# Fecal metabolites in adults with refractory Crohn's disease before stem cell therapy (negative-ion LC-MS)

Stool was collected from adults with refractory Crohn's disease, an inflammatory bowel disease, before they began a course of intravenous infusions of umbilical cord-derived mesenchymal stem cells. The samples were frozen immediately, extracted with methanol and water, and profiled by untargeted reverse-phase LC-MS in negative ion mode. Feces contain a mixture of host, dietary and gut-bacterial metabolites.

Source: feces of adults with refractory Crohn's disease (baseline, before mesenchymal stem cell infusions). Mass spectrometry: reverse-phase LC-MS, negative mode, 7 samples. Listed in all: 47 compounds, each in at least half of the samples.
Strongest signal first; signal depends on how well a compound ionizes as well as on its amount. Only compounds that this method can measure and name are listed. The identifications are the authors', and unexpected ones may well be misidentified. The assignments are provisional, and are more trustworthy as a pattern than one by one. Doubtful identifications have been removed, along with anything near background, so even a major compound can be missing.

- Cholic acid
- LPE 16:0
- Deoxycholic acid
- LPE 18:1
- LPC 18:0
- 9,10-DiHOME
- 3-(3-Hydroxyphenyl)propanoic acid
- Genistein
- LPC 18:2
- Xanthine
- Glutamic acid
- Hydroxyphenyllactic acid
- 12,13-DiHOME
- Inosine
- Tryptophan
- N2-Acetylornithine
- Glutamine
- Leu-Ala
- Asn-Ile
- Ferulic acid
- Indolelactic acid
- N-Acetylglutamic acid
- Hexadecanedioic acid
- gamma-Glu-Leu
- LPA 16:0
- Galacturonic acid
- N-Acetylleucine
- Xanthosine
- LPC 16:1
- Deoxyguanosine
- N-Acetylphenylalanine
- 1,7-Dimethyluric acid
- Asparagine
- Enterodiol
- Tetradecanedioic acid
- Caffeic acid
- Urocanic acid
- LPA 18:2
- Guanosine
- Gly-Phe
- N-Acetylvaline
- Arginine
- Catechin
- Glycitein
- Glutaric acid
- Gly-Pro
- Catechol sulfate

Bile acids lead the list, with the primary bile acid cholic acid well ahead of the bacterially derived secondary bile acid deoxycholic acid. Lysophospholipids and the linoleic acid-derived diols 9,10- and 12,13-DiHOME are also prominent. Plant-derived compounds such as genistein, glycitein, ferulic acid, catechin and the microbial lignan metabolite enterodiol reflect diet and gut-bacterial metabolism.